Title: PE 35:2

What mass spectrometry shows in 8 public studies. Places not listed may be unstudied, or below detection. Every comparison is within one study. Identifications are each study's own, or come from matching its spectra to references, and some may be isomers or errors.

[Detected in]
• young adult (Caenorhabditis elegans)	1 study
• adult (Caenorhabditis elegans)	1 study
• heart left ventricle (Homo sapiens)	1 study
• breast milk (Homo sapiens)	1 study
• esophageal squamous cell carcinoma cells (Homo sapiens)	1 study
• heart (Mus musculus)	1 study
• colon contents (Mus musculus)	1 study
• ovary (Mytilus edulis)	1 study
• testis (Mytilus edulis)	1 study

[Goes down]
• colon contents of male C57BL/6 mice | Trichinella spiralis infection (8 dpi) vs uninfected | 13× (n=6)

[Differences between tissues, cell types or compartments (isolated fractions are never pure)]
• Mytilus edulis | ovary vs testis | 10× lower (n=43)